Title: Effect of storage temperature (12 °C vs 5 °C) on sugarbeet (Beta vulgaris) taproot metabolites after 120 days

Sugarbeet taproots from greenhouse plants were stored for 120 days in humid chambers at 12 °C or 5 °C, one chamber per temperature. Individual roots were then profiled by untargeted liquid chromatography–tandem mass spectrometry. The warmer temperature is unfavourable for storage and increases the respiratory consumption of stored sucrose.

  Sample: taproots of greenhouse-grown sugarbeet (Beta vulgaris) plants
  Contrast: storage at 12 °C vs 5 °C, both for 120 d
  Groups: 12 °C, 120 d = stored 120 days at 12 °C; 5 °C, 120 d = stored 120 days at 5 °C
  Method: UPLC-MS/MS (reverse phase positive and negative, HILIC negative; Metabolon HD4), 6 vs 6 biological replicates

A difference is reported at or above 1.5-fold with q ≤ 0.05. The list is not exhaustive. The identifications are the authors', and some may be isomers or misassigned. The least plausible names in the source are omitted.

Of 309 compounds tested, 21 were higher and 34 lower in “12 °C, 120 d” than in “5 °C, 120 d”.

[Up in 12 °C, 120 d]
Fructose: 10×; Phosphoenolpyruvic acid: 6.1×; 2,3-Dihydroxybutyric acid: 4.9×; DGDG 16:0_18:3: 3.4×; Glucose: 2.9×; 6-Oxopiperidine-2-carboxylic acid: 2.8×; DGMG 18:2 (tentative): 2.8×; DGDG 16:0_18:2 (tentative): 2.6×; Ribonic acid: 2.5×; DGDG 18:2_18:2 (tentative): 2.5×; DGDG 18:2_18:3 (tentative): 2.4×; gamma-Glu-Phe: 2.3×; Erythronic acid (tentative): 1.9×; N-Acetylglucosamine or N-Acetylgalactosamine: 1.9×; Mannose: 1.9×; Pyroglutamic acid: 1.9×; Xylose: 1.8×; Phenylalanine: 1.8×; 2-Aminoadipic acid: 1.5×; Glutamic acid: 1.5×; Phe-Gly: 1.5×.

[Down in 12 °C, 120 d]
Phytic acid: 6.2×; LPA 16:0: 4×; N-Acetylglucosamine 1-phosphate: 3.1×; PE 18:1_18:1: 2.9×; 9,10-DiHOME: 2.8×; Adenylyl-(3'-5')-uridine: 2.7×; 12,13-DiHOME: 2.5×; PG 16:0_18:2: 2.4×; DG 18:1_18:2: 2.3×; PE 18:1_18:2 (tentative): 2.2×; PE 18:2_18:2 (tentative): 2.2×; PC 18:1_18:2 (tentative): 2.2×; DG 16:0_18:3 (tentative): 2.2×; DG 18:2_18:3 (tentative): 2.1×; Fumaric acid: 2.1×; 13-HODE or 9-HODE: 2.1×; PE 16:0_18:1: 2×; Adenine: 2×; DG 18:2_18:2 (tentative): 2×; PE 16:0_18:2: 2×.
PC 16:0_18:3 (tentative): 1.9×; Spermine: 1.9×; LPE 18:2 (tentative): 1.9×; Ribose: 1.9×; LPE 16:0: 1.8×; Phosphocholine: 1.8×; PA 18:2_18:3 (tentative): 1.7×; S-Adenosylmethionine: 1.7×; PC 16:0_18:1: 1.7×; Lysine: 1.7×; Guanosine: 1.6×; Methyl phosphate: 1.6×; PA 16:0_18:3 (tentative): 1.6×; NMN: 1.5×.

Fructose and glucose are higher at 12 °C, in keeping with faster sucrose breakdown. Phosphoenolpyruvic acid is about sixfold higher and several digalactosyldiacylglycerols rise, whereas phytic acid falls about sixfold. Phosphatidylethanolamines, phosphatidylcholines, diacylglycerols and oxidized linoleate derivatives are lower at 12 °C.